## DG 16:0_16:0

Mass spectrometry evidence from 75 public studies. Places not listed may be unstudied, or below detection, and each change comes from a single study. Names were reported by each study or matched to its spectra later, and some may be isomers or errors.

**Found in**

* blood plasma (Homo sapiens)	5 studies
* heart (Mus musculus)	4 studies
* liver (Mus musculus)	3 studies
* root (Arabidopsis thaliana)	2 studies
* feces (Homo sapiens)	2 studies
* blood serum (Homo sapiens)	2 studies
* blood serum (Mus musculus)	2 studies
* wing (Bombyx mori)	1 study
* cultured cells (Candida glabrata)	1 study
* antler tip mesenchyme (Cervus nippon)	1 study
* seed (Chenopodium quinoa)	1 study
* seed (Coffea arabica)	1 study
* CHO-DXB11 cells (Cricetulus griseus)	1 study
* brain (Eleutheronema tetradactylum)	1 study
* cultured cells (Emiliania huxleyi)	1 study
* cultured cells (Emiliania huxleyi with Emiliania huxleyi virus)	1 study
* blood serum (Gallus gallus)	1 study
* Huh7 cells (Homo sapiens)	1 study
* HL-60 cells (Homo sapiens)	1 study
* HEK293T cells (Homo sapiens)	1 study
* HCT116 cells (Homo sapiens)	1 study
* iPSC-derived brain organoids (Homo sapiens)	1 study
* LIM1215 cells (Homo sapiens)	1 study
* stomach (Homo sapiens)	1 study
* diabetic foot ulcer (Homo sapiens with Staphylococcus aureus)	1 study
* breast milk (Homo sapiens)	1 study
* N/TERT-1 cells (Homo sapiens)	1 study
* A549 cells (Homo sapiens)	1 study
* A549 cells (Homo sapiens with Alphainfluenzavirus influenzae)	1 study
* bronchial epithelial lining fluid (Homo sapiens)	1 study
* sputum (Homo sapiens)	1 study
* saliva (Homo sapiens)	1 study
* lung (Homo sapiens)	1 study
* gingiva (Homo sapiens)	1 study
* HepG2 cells (Homo sapiens)	1 study
* OVCAR-8 cells (Homo sapiens)	1 study
* cerebral cortex (Homo sapiens)	1 study
* gastrocnemius muscle (Mus musculus)	1 study
* EO771 cells (Mus musculus)	1 study
* sperm (Mus musculus)	1 study
* colon (Mus musculus)	1 study
* skin wound (Mus musculus)	1 study
* spleen B cells (Mus musculus)	1 study
* skin (Mus musculus)	1 study
* hepatocytes (Mus musculus)	1 study
* milk (Mus musculus)	1 study
* blood plasma (Mus musculus)	1 study
* brain (Mus musculus)	1 study
* skeletal muscle (Mus musculus)	1 study
* visceral white adipose tissue (Mus musculus)	1 study
* feces (Mus musculus)	1 study
* kidney (Mus musculus)	1 study
* RAW264.7 cells (Mus musculus)	1 study
* bone marrow-derived megakaryocytes (Mus musculus)	1 study
* cerebral cortex (Mus musculus)	1 study
* retina (Mus musculus)	1 study
* cultured cells (Mycobacterium smegmatis)	1 study
* cultured cells (Mycolicibacterium smegmatis)	1 study
* skeletal muscle satellite cells (Ovis aries)	1 study
* left ventricle (Papio anubis)	1 study
* blood serum (Rattus norvegicus)	1 study
* cultured cells (Saccharomyces cerevisiae)	1 study
* intestinal contents (Salmo salar)	1 study
* backfat (Sus scrofa)	1 study
* abdominal subcutaneous adipose tissue (Sus scrofa)	1 study
* perivascular adipose tissue (Sus scrofa)	1 study
* bone marrow adipose tissue (Sus scrofa)	1 study
* mesenteric adipose tissue (Sus scrofa)	1 study
* epicardial adipose tissue (Sus scrofa)	1 study
* omental adipose tissue (Sus scrofa)	1 study
* subcutaneous adipose tissue (Sus scrofa)	1 study
* intermuscular adipose tissue (Sus scrofa)	1 study
* mammary adipose tissue (Sus scrofa)	1 study
* pericardial adipose tissue (Sus scrofa)	1 study
* perirenal adipose tissue (Sus scrofa)	1 study
* retroperitoneal adipose tissue (Sus scrofa)	1 study
* spleen-associated adipose tissue (Sus scrofa)	1 study
* liver (Sus scrofa)	1 study
* blubber (Tursiops truncatus)	1 study
* berry (Vitis vinifera)	1 study

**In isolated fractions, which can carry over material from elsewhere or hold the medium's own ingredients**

* Huh7 cells, Golgi apparatus (Homo sapiens)	1 study

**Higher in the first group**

* transplant recipients at acute GVHD onset vs healthy sibling donors [human EDTA blood plasma from adults in HLA-identical sibling stem cell transplant pairs]: 1.9-fold (n=26)
* day 3 vs day 1 of megakaryocyte differentiation [megakaryocytes differentiated in culture with thrombopoietin from bone marrow cells of C57BL/6J mice]: 2.2-fold (n=3)
* day 7 vs day 1 of megakaryocyte differentiation [megakaryocytes differentiated in culture with thrombopoietin from bone marrow cells of C57BL/6J mice]: 2-fold (n=3)
* ASN2 deletion vs wild type, both 3 h in DMEM [Candida glabrata cells incubated in DMEM]: 5.5-fold (n=6)
* palmitate (0.25 mM, 24 h) vs untreated [human HepG2 hepatoma cells]: 6.6-fold (n=3)
* ire1a ire1b double mutant vs wild type, both on tunicamycin [roots of 14-day-old Arabidopsis thaliana seedlings grown in vitro]: 1.8-fold (n=6)

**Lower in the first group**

* palmitoleic acid (5 µM, 2 days) vs DMSO [mouse EO771 breast cancer cells]: 3.6-fold (n=3)